PE 38:3

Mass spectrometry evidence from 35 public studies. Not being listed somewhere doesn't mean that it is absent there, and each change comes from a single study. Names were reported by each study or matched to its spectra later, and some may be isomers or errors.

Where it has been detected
  heart (Mus musculus)  3 studies
  blood plasma (Homo sapiens)  2 studies
  liver (Mus musculus)  2 studies
  colon contents (Mus musculus)  2 studies
  wing (Bombyx mori)  1 study
  young adult (Caenorhabditis elegans)  1 study
  seed (Chenopodium quinoa)  1 study
  foreskin fibroblasts (Homo sapiens)  1 study
  iPSC-derived neural cells (Homo sapiens)  1 study
  skeletal muscle (Homo sapiens)  1 study
  heart left ventricle (Homo sapiens)  1 study
  neuroblastoma PDX-derived organoid cells (Homo sapiens)  1 study
  skin fibroblasts (Homo sapiens)  1 study
  urine (Homo sapiens)  1 study
  breast milk (Homo sapiens)  1 study
  colorectal cancer organoids (Homo sapiens)  1 study
  THP-1 macrophages (Homo sapiens)  1 study
  esophageal squamous cell carcinoma cells (Homo sapiens)  1 study
  gastrocnemius muscle (Mus musculus)  1 study
  C2C12 cells (Mus musculus)  1 study
  blood serum (Mus musculus)  1 study
  colon contents (Mus musculus with Toxoplasma gondii)  1 study
  inner ear (Mus musculus)  1 study
  CD8-positive T cells (Mus musculus)  1 study
  brown adipose tissue (Mus musculus)  1 study
  colon contents (Mus musculus with Trichinella spiralis)  1 study
  alveolar macrophages (Mus musculus)  1 study
  ovary (Mytilus edulis)  1 study
  testis (Mytilus edulis)  1 study
  leaf (Solanum lycopersicum)  1 study

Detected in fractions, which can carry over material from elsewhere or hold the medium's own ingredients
  BV-2 cells, culture medium (Mus musculus)  1 study

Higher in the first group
  upper jaw bone around the first molar extraction site of 10-week-old mice; lymphatic endothelial cell ablation (Lyve1-DTA) vs Lyve1-tdTomato control, both after tooth extraction: 8.8x (n=6)

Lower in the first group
  thioglycollate-elicited peritoneal macrophages of 12-week-old C57BL/6 mice; FACS sorting vs directly pelleted: 1.7x (n=5)

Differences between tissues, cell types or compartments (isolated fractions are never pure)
  Mytilus edulis; ovary vs testis: 1.5x lower (n=43)